== Pyrogallol ==

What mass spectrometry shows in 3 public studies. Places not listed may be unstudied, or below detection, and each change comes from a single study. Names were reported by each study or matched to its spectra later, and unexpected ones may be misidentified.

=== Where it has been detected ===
urine (Homo sapiens)  1 study
feces (Homo sapiens)  1 study
colon contents (Mus musculus)  1 study

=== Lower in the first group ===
urine (spot and 24-h) of adults in an inpatient feeding trial; ultra-processed diet vs unprocessed diet (2 weeks each, crossover): 3x (n=20)